## Metformin

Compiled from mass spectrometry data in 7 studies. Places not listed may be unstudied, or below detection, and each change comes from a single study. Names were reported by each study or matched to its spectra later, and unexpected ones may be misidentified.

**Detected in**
  blood plasma (Homo sapiens); 2 studies
  saliva (Homo sapiens); 1 study
  feces (Homo sapiens); 1 study
  urine (Homo sapiens); 1 study
  blood serum (Homo sapiens); 1 study

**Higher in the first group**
  metformin vs vehicle, day 14 of experimental autoimmune myocarditis [blood plasma of male BALB/c mice with experimental autoimmune myocarditis]: quantified only in metformin day 14 (n=6)